Cer 18:1_18:0

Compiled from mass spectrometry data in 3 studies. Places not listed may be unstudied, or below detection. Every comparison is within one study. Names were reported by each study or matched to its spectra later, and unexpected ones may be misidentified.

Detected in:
- breast cancer cell lines (Homo sapiens) | 1 study
- blood plasma (Homo sapiens) | 1 study
- blood serum (Homo sapiens) | 1 study